## N-(3-Acetamidopropyl)pyrrolidin-2-one

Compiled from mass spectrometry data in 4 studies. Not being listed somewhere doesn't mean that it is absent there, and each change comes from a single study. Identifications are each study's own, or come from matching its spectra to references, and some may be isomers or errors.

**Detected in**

- blood serum (Homo sapiens); 2 studies
- urine (Homo sapiens); 2 studies
- blood plasma (Homo sapiens); 1 study